## Metabolites identified in human stool from people with systemic lupus erythematosus and healthy controls

Fresh stool was collected from people with systemic lupus erythematosus, an autoimmune disease, and from healthy people matched for age and sex. Small molecules were extracted with methanol and surveyed by reverse-phase liquid chromatography with tandem mass spectrometry in positive ion mode. Compounds were named by matching their mass to public spectral and metabolite databases. Stool holds a mixture of compounds from the host, the gut microbes and the diet.

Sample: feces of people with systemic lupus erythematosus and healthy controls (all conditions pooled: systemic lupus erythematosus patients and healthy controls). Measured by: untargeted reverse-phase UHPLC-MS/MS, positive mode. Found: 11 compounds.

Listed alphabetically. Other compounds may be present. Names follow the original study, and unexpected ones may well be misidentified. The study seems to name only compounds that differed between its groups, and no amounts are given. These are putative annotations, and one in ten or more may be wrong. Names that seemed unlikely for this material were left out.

* Adenosine
* Asparagine
* DG 18:1_18:1
* Gly-Pro
* Kynurenic acid
* LPE 16:0
* Methionine
* Pipecolic acid
* Proline
* Trigonelline
* Tyrosine

Several of the named compounds are free amino acids, such as proline, asparagine, methionine and tyrosine, together with the dipeptide Gly-Pro. The list also includes kynurenic acid, a product of tryptophan breakdown, and pipecolic acid, which comes from lysine. Trigonelline is usually of plant or dietary origin, and some of these compounds may come from food or gut microbes rather than from the host.